Serum metabolites of transported Simmental calves with or without alkaline mineral water, before and after road transport (positive-ion LC-MS)

Simmental crossbred calves of about 8 months were commingled for 3 days on a farm, moved 30 hours by truck without food or water, and then kept at a feedlot on a total mixed ration. One pen received an alkaline mineral water additive, an electrolyte supplement containing several minerals, in its drinking water during commingling and for 30 days after arrival, while the other pen did not. Serum was sampled before transport and 30 and 60 days after arrival, and profiled by untargeted reverse-phase LC-MS in positive ion mode.

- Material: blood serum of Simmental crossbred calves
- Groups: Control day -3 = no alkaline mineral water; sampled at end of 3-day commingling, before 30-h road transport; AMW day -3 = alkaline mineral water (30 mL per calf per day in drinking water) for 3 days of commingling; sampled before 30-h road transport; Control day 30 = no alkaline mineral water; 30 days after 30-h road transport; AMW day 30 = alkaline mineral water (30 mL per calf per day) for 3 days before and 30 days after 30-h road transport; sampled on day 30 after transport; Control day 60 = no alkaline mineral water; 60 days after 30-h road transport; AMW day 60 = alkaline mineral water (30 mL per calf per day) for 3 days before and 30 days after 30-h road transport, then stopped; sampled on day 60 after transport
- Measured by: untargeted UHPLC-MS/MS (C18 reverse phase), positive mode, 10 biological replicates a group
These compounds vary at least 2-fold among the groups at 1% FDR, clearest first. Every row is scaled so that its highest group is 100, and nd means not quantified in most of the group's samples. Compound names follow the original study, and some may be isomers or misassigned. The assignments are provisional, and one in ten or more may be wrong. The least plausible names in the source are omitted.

molecule,Control day -3,AMW day -3,Control day 30,AMW day 30,Control day 60,AMW day 60
Gly-Leu,100,81,63,52,13,11
(R)-Equol,19,17,100,86,84,87
CAR 10:0,100,81,11,11,15,13
CAR 14:1,100,91,10,8,22,12
CAR 10:1,100,86,25,21,32,22
Leu-Ala,100,62,52,63,15,18
LPC 15:0,3,10,100,44,63,55
Isovalerylglycine,26,29,100,87,69,64
CAR 18:0,100,99,41,33,80,57
Leu-Pro,100,68,82,63,26,25
Cinnamoylglycine,100,74,93,71,29,29
Oxindole,33,16,80,66,54,100
LPC 16:0,95,100,73,39,67,45
Citrulline,42,46,90,80,96,100
Phenylacetylglycine,47,38,99,72,100,93
CAR 2:0,100,91,67,77,42,49
CAR 16:1,98,100,45,36,62,42
5-Hydroxyindoleacetic acid,30,41,100,82,97,75
CAR 18:1,100,96,52,41,72,56
CAR 6:0,100,95,44,51,65,59
Lysine,73,100,70,67,47,46
CAR 16:0,98,100,45,39,65,50
N-Acetylphenylalanine,36,48,100,52,36,33
LPE 22:6,84,100,41,39,42,50
Gly-Phe,73,67,69,100,41,35
Cholic acid,46,30,100,67,50,60
CAR 3:0,58,47,99,100,61,64
Indole-3-acetic acid,49,54,62,86,100,98
N-Acetyltryptophan,58,44,100,100,96,98
Tyrosine,50,62,82,62,100,95

Medium- and long-chain acylcarnitines (such as CAR 10:0, 10:1 and 14:1) are highest before transport and several-fold lower afterwards, a pattern that fits fat mobilization during commingling. Dipeptides such as Gly-Leu and Leu-Ala decline by day 60, while equol, a microbial product of dietary isoflavones, rises after arrival. The pre-transport samples came from a different site and diet, and supplemented and control calves were in separate pens, so time and group differences are not due to transport or the supplement alone.